== TG 18:2_28:0 ==

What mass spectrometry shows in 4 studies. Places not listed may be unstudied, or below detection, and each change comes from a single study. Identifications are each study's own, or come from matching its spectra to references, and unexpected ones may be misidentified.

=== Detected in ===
- blood serum (Homo sapiens)  1 study
- blood plasma (Homo sapiens)  1 study
- breast cancer cell lines (Homo sapiens)  1 study
- EO771 cells (Mus musculus)  1 study

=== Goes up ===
- 6-month convalescence vs acute COVID-19, in EDTA blood plasma of adults: 3.3× (n=117)

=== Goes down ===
- acute COVID-19 (at hospital admission) vs healthy controls, in EDTA blood plasma of adults: 2.2× (n=28)